Cuticular hydrocarbon composition of untreated adult female versus male Tribolium castaneum

Cuticular hydrocarbons of insects often differ between the sexes, and such differences can serve in mate and group-member recognition. Untreated virgin adult females and males of the outbred Croatia 1 strain of the red flour beetle were kept individually. They were extracted in hexane, with several beetles pooled per sample, and analysed by gas chromatography with flame-ionisation detection.

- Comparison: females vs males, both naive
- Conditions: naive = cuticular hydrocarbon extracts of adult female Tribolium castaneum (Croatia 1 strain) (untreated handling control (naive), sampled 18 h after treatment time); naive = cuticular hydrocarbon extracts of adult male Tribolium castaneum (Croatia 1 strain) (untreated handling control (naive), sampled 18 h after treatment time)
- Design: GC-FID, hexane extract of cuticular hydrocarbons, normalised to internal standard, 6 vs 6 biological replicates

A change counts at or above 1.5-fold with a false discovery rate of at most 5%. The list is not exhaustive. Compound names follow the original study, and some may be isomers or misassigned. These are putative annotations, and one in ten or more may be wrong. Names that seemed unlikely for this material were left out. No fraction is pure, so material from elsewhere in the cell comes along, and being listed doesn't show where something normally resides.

Of 20 compounds tested, 2 were higher and 2 lower in “naive” than in “naive”.

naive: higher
10-Methylhexacosane or 11-Methylhexacosane or 12-Methylhexacosane: 1.8-fold, q=0.004; 3-Methylhexacosane: 1.5-fold, q=0.03.

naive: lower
Hentriacontane: 2.3-fold, q=0.0009; 3-Methylnonacosane: 1.9-fold, q=0.0009.

Females carry a larger share of short methyl-branched hexacosanes (10-/11-/12-methyl and 3-methyl). Males carry relatively more hentriacontane and 3-methylnonacosane. Values are proportions of the total hydrocarbon signal.